Methylsuccinic acid

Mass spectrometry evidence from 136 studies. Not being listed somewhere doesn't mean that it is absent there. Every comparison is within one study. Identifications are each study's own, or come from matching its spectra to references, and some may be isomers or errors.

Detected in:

- blood plasma (Homo sapiens)  19 studies
- feces (Homo sapiens)  19 studies
- feces (Mus musculus)  15 studies
- blood serum (Mus musculus)  10 studies
- blood serum (Homo sapiens)  9 studies
- urine (Homo sapiens)  7 studies
- cecal contents (Mus musculus)  6 studies
- liver (Mus musculus)  5 studies
- cecal contents (Gallus gallus)  3 studies
- blood plasma (Mus musculus)  3 studies
- colon contents (Mus musculus)  2 studies
- gastrocnemius muscle (Mus musculus)  2 studies
- brain (Mus musculus)  2 studies
- grain (Oryza sativa)  2 studies
- cecal content (Rattus norvegicus)  2 studies
- cultured cells (Staphylococcus aureus)  2 studies
- leaf (Amaranthus caudatus)  1 study
- seed (Amaranthus caudatus)  1 study
- leaf (Amaranthus cruentus)  1 study
- seed (Amaranthus cruentus)  1 study
- leaf (Amaranthus hypochondriacus)  1 study
- seed (Amaranthus hypochondriacus)  1 study
- taproot (Beta vulgaris)  1 study
- rumen fluid (Bos grunniens)  1 study
- rumen fluid (Bos taurus)  1 study
- blood serum (Bos taurus)  1 study
- milk (Bos taurus)  1 study
- feces (Cervus elaphus)  1 study
- whole body (Drosophila melanogaster)  1 study
- head (Drosophila melanogaster)  1 study
- cultured cells (Escherichia coli)  1 study
- feces (Felis catus)  1 study
- intestinal contents (Gallus gallus)  1 study
- HEK293 cells (Homo sapiens)  1 study
- HCCLM3 cells (Homo sapiens)  1 study
- bronchial epithelial lining fluid (Homo sapiens)  1 study
- nasal lavage fluid (Homo sapiens)  1 study
- sputum (Homo sapiens)  1 study
- Ramos cells (Homo sapiens)  1 study
- B cells (Homo sapiens with Human gammaherpesvirus 4)  1 study
- PC-3M cells (Homo sapiens)  1 study
- breast milk (Homo sapiens)  1 study
- skin (Homo sapiens)  1 study
- patient-derived xenograft tumor (Homo sapiens with Mus musculus)  1 study
- meconium (Homo sapiens)  1 study
- MCF-7 cells (Homo sapiens)  1 study
- MDA-MB-231 cells (Homo sapiens)  1 study
- glioblastoma xenograft (Homo sapiens with Mus musculus)  1 study
- pancreas (Homo sapiens)  1 study
- Panc 10.05 cells (Homo sapiens)  1 study
- beer residue (Hordeum vulgare with Triticum dicoccon)  1 study
- ISE6 cells (Ixodes scapularis)  1 study
- ISE6 cells (Ixodes scapularis with Anaplasma phagocytophilum)  1 study
- ISE6 cells (Ixodes scapularis with Borrelia burgdorferi)  1 study
- ISE6 cells (Ixodes scapularis with Rickettsia buchneri)  1 study
- seed (Medicago truncatula)  1 study
- duodenal contents (Mus musculus)  1 study
- jejunal contents (Mus musculus)  1 study
- ileal contents (Mus musculus)  1 study
- hepatocellular carcinoma (Mus musculus)  1 study
- intestinal contents (Mus musculus)  1 study
- MSIE cells (Mus musculus)  1 study
- lung (Mus musculus)  1 study
- epididymal white adipose tissue (Mus musculus)  1 study
- skeletal muscle (Mus musculus)  1 study
- visceral white adipose tissue (Mus musculus)  1 study
- placenta (Mus musculus)  1 study
- fetal serum (Mus musculus)  1 study
- cerebral cortex (Mus musculus)  1 study
- quadriceps muscle (Mus musculus)  1 study
- embryonic fibroblasts (Mus musculus)  1 study
- kidney (Mus musculus)  1 study
- striatum (Mus musculus)  1 study
- heart (Mus musculus)  1 study
- colon contents (Rattus norvegicus)  1 study
- blood serum (Rattus norvegicus)  1 study
- blood serum (Sus scrofa)  1 study
- heart (Sus scrofa)  1 study
- leaf (Vitis vinifera)  1 study
- supragingival dental plaque (microbial community with Homo sapiens)  1 study

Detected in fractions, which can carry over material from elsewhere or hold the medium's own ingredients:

- cultured cells, culture medium (Klebsiella aerogenes)  1 study
- cultured cells, culture medium (Morganella morganii)  1 study
- MSIE cells, culture medium (Mus musculus)  1 study
- cultured cells, culture medium (Proteus mirabilis)  1 study
- cultured cells, culture medium (Providencia stuartii)  1 study
- cultured cells, culture medium (Staphylococcus aureus)  1 study

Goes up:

- brain tissue (cortex, hippocampus and thalamus) of male C57BL/6J mice | stroke ipsilateral vs sham, 2 weeks | 2.5x (n=6)
- cecal contents of female C57BL/6N mice | Lactobacillus xujianguonis HT111-2 vs no treatment, both with DSS colitis | 8.7x (n=6)
- cecal contents of female C57BL/6N mice | Lactobacillus xujianguonis 06-2 vs no treatment, both with DSS colitis | 6.8x (n=6)
- cells of the clinical Escherichia coli isolate MS14386 | pooled human serum vs RPMI medium (2 h) | 5.4x (n=6)
- immortalized mouse embryonic fibroblasts (Pkm2 floxed, Cre-ER) | Pkm2 knockout (4-hydroxytamoxifen-induced Cre-ER) vs wild type | 1.7x (n=4)
- feces of Gansu red deer (Cervus elaphus kansuensis) | wild vs captive red deer | 1.6x (n=6)
- lung of female ApoE-/- mice | cigarette smoke vs filtered air, 3 months | 2.1x (n=9)
- lung of female ApoE-/- mice | cigarette smoke vs filtered air, 6 months | 2.3x (n=9)
- human PC-3M prostate cancer cells | KMT9α siRNA knockdown vs control siRNA (72 h) | 1.6x (n=6)
- mature grains of Amaranthus cruentus | cultivar Hopi Red Dye vs Golden Giant | 2.3x (n=3)

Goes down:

- cecal contents of female C57BL/6N mice | DSS-induced colitis vs normal control | 3.9x (n=6)
- human feces | infants vs their mothers | 2.2x (n=65)
- feces of female C57BL/6J mice | antibiotic treatment vs untreated | quantified only in control (n=8)
- lung of female ApoE-/- mice | smoking cessation after 3 months vs continued cigarette smoke, 6 months | 1.9x (n=9)
- bodies (thorax and abdomen) of adult male Drosophila melanogaster (w1118CS) | refed with glucose (1 h) vs fasted, on control diet | 1.5x (n=5)

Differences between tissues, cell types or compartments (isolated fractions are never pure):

- brain tissue (cortex, hippocampus and thalamus) of male C57BL/6J mice | ipsilateral vs contralateral hemisphere, 2 weeks after stroke | 2.1x higher (n=6)